# Oleoyl-CoA

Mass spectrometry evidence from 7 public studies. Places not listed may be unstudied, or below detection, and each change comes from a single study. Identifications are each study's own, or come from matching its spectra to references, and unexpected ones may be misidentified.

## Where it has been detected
brain (Mus musculus) | 2 studies
H1792 cells (Homo sapiens) | 1 study
A549 cells (Homo sapiens) | 1 study
A549 cells (Homo sapiens with Alphainfluenzavirus influenzae) | 1 study
patient-derived xenograft tumor (Homo sapiens with Mus musculus) | 1 study
MCF-7 cells (Homo sapiens) | 1 study
MDA-MB-231 cells (Homo sapiens) | 1 study
liver (Mus musculus) | 1 study
embryonic fibroblasts (Mus musculus) | 1 study

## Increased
human MCF-7 breast cancer cells; methylation-defective PKM2 (3RK) vs wild-type PKM2, both re-expressed in PKM2 knockout cells: 1.5-fold (n=4)